Title: Small molecules in blood plasma of chickens infected with Mycoplasma synoviae strain ZX313 (positive-ion LC-MS)

Specific-pathogen-free Leghorn chickens were infected by intramuscular leg injection with Mycoplasma synoviae strain ZX313, a highly virulent field isolate causing joint and foot pad swelling, breastbone lesions and occasional death. Plasma extracts were analysed by reverse-phase LC-MS/MS in positive-ion mode.

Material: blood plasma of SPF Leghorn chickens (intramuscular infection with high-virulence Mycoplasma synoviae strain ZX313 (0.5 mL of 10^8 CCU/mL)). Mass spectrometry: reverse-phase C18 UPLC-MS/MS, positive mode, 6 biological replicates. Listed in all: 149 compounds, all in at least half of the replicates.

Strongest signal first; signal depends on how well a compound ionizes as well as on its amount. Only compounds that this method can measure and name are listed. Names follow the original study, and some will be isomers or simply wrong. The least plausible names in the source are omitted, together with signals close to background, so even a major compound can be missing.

* Phenylalanine
* Isoleucine
* Betaine
* Tryptophan
* Tyrosine
* Choline
* Proline
* Creatine
* Valine
* LPC 18:2
* Arginine
* Methionine
* LPC 20:4
* Pyroglutamic acid
* Uric acid
* Nicotinamide
* Hypoxanthine
* Pantothenic acid
* Citric acid
* PC 18:1_18:1
* Glutamine
* LPC 16:1
* Docosahexaenoic acid
* gamma-Glu-Leu
* PC 16:0_18:1
* Carnitine
* Arachidonic acid
* PC 18:1_18:2
* beta-Alanine
* Glutamic acid
* MG 18:0
* LPC O-16:0
* LPE 18:0
* SM 34:1;O2
* Xanthine
* Docosapentaenoic acid
* Lysine
* N-Acetylalanine
* gamma-Glu-Tyr
* CAR 2:0
* LPE 20:4
* S1P d18:1
* 1-Methylhistidine
* LPC 20:3
* LPE 18:2
* LPC 22:6
* LPE 18:1
* Pipecolic acid
* PC 16:0_22:6
* Methionine sulfoxide
* Asp-Leu
* Dimethylarginine
* Sphingosine
* Pro-Leu
* N6,N6,N6-Trimethyllysine
* LPE P-16:0
* LPC 17:0
* Serine
* Indole-3-acetic acid
* PC 18:0_22:6
* Glycerol
* LPC P-18:0
* PC O-16:0/20:4
* LPC 22:4
* N6-Acetyllysine
* MG 18:1
* Deoxycarnitine
* Glycerophosphocholine
* LPE 22:6
* LPC 20:2
* Hippuric acid
* PC 16:0_16:0
* LPC P-16:0
* Taurine
* PC 16:0_18:3
* LPC 22:5
* Serotonin
* 5-Hydroxyindoleacetic acid
* Aspartic acid
* Indolelactic acid
* LPC 20:5
* PE 18:0_20:4
* Cystine
* 5-Hydroxytryptophan
* 7-Methylguanosine
* FA 22:4
* 1-Methylinosine
* Dihomo-gamma-linolenic acid
* PC O-18:0/0:0
* Oleic acid
* EPA
* 9-OxoODE
* Coriolic acid
* Trimethylamine N-oxide
* Deoxyguanosine
* Deoxycytidine
* Homoarginine
* Cytidine
* CAR 5:0
* PC P-18:0/20:4
* SM 18:1;O2/18:0
* PE 16:0_22:6
* PE 16:0_20:4
* LPE 22:5
* N2,N2-Dimethylguanosine
* Uridine
* N-Acetyltryptophan
* 3-Methoxytyrosine
* alpha-Tocopherol
* PE 18:1_18:1
* Kynurenine
* 5'-Methylthioadenosine
* PE 18:1_20:4
* LPE 22:4
* PC O-18:0/20:4
* Retinol
* Spermidine
* 2-Aminoadipic acid
* CAR 6:0
* Citrulline
* Xanthurenic acid
* Sphinganine
* Thr-Phe
* 12,13-DiHOME
* LPE 20:3
* Glutaric acid
* PE 18:1_18:2
* PC O-16:0/18:2
* CAR 16:0
* Phenylacetylglycine
* N-Acetyltyrosine
* Carnosine
* N-Acetylaspartic acid
* PE P-16:0/20:4
* Xanthosine
* 3-Hydroxyanthranilic acid
* Dihydrouridine
* Spermine
* Heptadecanoic acid
* Inosine
* Corticosterone
* Riboflavin
* PE 18:0_22:6
* Hydroxylysine
* MG 20:4
* Ala-Trp
* SM 18:1;O2/14:0
* PC P-16:0/18:2
* Val-Ser

Phenylalanine, isoleucine, betaine and tryptophan head the list, followed by tyrosine, choline and proline. Lysophosphatidylcholines (LPC 18:2, LPC 20:4) are the leading lipids. Only birds that survived the infection were sampled.